**Serum metabolites in diffuse large B-cell lymphoma patients with high versus low hydroxybutyrate dehydrogenase**

Serum was taken at diagnosis from Han Chinese patients with diffuse large B-cell lymphoma, before rituximab-based immunochemotherapy. Patients were grouped by their routine serum hydroxybutyrate dehydrogenase (HBDH) activity. HBDH is a clinical-chemistry measure that mainly reflects the heart-type lactate dehydrogenase isoenzymes (LDH1 and LDH2, built largely from LDHB subunits), and higher levels were linked to poorer progression-free survival. Small polar metabolites were profiled by gas chromatography–time-of-flight mass spectrometry after silylation.

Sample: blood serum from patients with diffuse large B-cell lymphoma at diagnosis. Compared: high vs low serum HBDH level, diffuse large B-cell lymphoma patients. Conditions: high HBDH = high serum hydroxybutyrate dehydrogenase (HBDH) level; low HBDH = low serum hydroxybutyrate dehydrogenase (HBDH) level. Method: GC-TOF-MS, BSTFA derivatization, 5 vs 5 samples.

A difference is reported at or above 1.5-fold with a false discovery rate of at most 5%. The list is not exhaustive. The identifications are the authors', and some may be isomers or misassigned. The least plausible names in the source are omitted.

Of 91 compounds compared, none was higher and 1 lower in “high HBDH” than in “low HBDH”.

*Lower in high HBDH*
metabolite,fold
Guanidinosuccinic acid,8.5x

Guanidinosuccinic acid was lower in the high-HBDH group, by about 8.5-fold. This is a guanidino compound that is normally cleared by the kidneys. The groups are patients selected by a laboratory value, so they may also differ in tumour burden, stage or organ function; patients with severe renal insufficiency were excluded.